CE 18:1

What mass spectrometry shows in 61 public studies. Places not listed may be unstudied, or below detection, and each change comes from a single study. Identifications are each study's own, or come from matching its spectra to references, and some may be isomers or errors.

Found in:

blood plasma (Homo sapiens): 12 studies
blood serum (Homo sapiens): 4 studies
liver (Mus musculus): 4 studies
heart (Mus musculus): 3 studies
blood plasma (Mus musculus): 2 studies
blood plasma (Gadus morhua): 1 study
blood (Homo sapiens): 1 study
Huh7 cells (Homo sapiens): 1 study
skeletal muscle (Homo sapiens): 1 study
heart left ventricle (Homo sapiens): 1 study
colorectal tumor (Homo sapiens): 1 study
neuroblastoma PDX-derived organoid cells (Homo sapiens): 1 study
LIM1215 cells (Homo sapiens): 1 study
HEC-1-B cells (Homo sapiens): 1 study
breast milk (Homo sapiens): 1 study
N/TERT-1 cells (Homo sapiens): 1 study
SH-SY5Y cells (Homo sapiens): 1 study
meningioma (Homo sapiens): 1 study
HepG2 cells (Homo sapiens): 1 study
OVCAR-8 cells (Homo sapiens): 1 study
786-O cells (Homo sapiens): 1 study
cerebral cortex (Homo sapiens): 1 study
breast cancer cell lines (Homo sapiens): 1 study
monocyte-derived macrophages (Homo sapiens with Mycobacterium tuberculosis): 1 study
EO771 cells (Mus musculus): 1 study
gastrocnemius muscle (Mus musculus): 1 study
spleen B cells (Mus musculus): 1 study
skin (Mus musculus): 1 study
C2C12 cells (Mus musculus): 1 study
hepatocytes (Mus musculus): 1 study
milk (Mus musculus): 1 study
inner ear (Mus musculus): 1 study
brown adipose tissue (Mus musculus): 1 study
kidney (Mus musculus): 1 study
retina (Mus musculus): 1 study
colon contents (Mus musculus): 1 study
colon contents (Mus musculus with Trichinella spiralis): 1 study
alveolar macrophages (Mus musculus): 1 study
liver (Rattus norvegicus): 1 study
perivascular adipose tissue (Sus scrofa): 1 study
bone marrow adipose tissue (Sus scrofa): 1 study
mesenteric adipose tissue (Sus scrofa): 1 study
epicardial adipose tissue (Sus scrofa): 1 study
omental adipose tissue (Sus scrofa): 1 study
subcutaneous adipose tissue (Sus scrofa): 1 study
pericardial adipose tissue (Sus scrofa): 1 study
perirenal adipose tissue (Sus scrofa): 1 study
retroperitoneal adipose tissue (Sus scrofa): 1 study
liver (Sus scrofa): 1 study
blubber (Tursiops truncatus): 1 study

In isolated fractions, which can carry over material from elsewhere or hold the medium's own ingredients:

BV-2 cells, culture medium (Mus musculus): 1 study

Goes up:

two-hit HFpEF (high-fat diet + L-NAME) vs control [heart tissue of mice]: 1.5x (n=3)
ischemia-reperfusion injury (45 days) vs uninjured, aged mice [kidneys of male C57BL/6J mice]: 1.8x (n=3)
aged (12 months) vs young (8 weeks), both after ischemia-reperfusion injury [kidneys of male C57BL/6J mice]: 2.3x (n=3)
high-fat diet vs normal control chow [kidneys of 8-month-old female C57BL/6J mice]: 1.5x (n=3)
high-fat diet vs control diet [liver of male ICR mice]: 4x (n=6)
MBOAT7 sgRNA vs non-targeting sgRNA, both with MMD overexpression [human OVCAR-8 ovarian carcinoma cells]: 1.6x (n=3)
MBOAT7 sgRNA vs non-targeting sgRNA, both with empty vector [human OVCAR-8 ovarian carcinoma cells]: 1.7x (n=3)

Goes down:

A769662 (8 h) vs DMSO [SV40 large T-immortalized mouse embryonic fibroblasts]: 3.2x (n=3)
avasimibe vs none, both on a high-fat diet [kidneys of 8-month-old female C57BL/6J mice]: 1.6x (n=3)
hepatocyte PGC-1α4 overexpression vs Alb-Cre control, females on MASLD diet [liver of female mice fed a high-fat, high-fructose, cholesterol-rich diet]: 1.9x (n=10)
OPC-163493 2 mg/kg/day (2 weeks) vs vehicle, both on a high-fat diet [liver of high-fat-diet-fed Sprague Dawley rats]: 2x (n=18)
L. paracasei IMAUJBC1 vs saline, both on a high-fat diet [liver of male ICR mice]: 2.4x (n=6)
ACSL1 shRNA knockdown vs control shRNA [adipocytes differentiated in culture from Ovis aries preadipocytes]: 1.6x (n=6)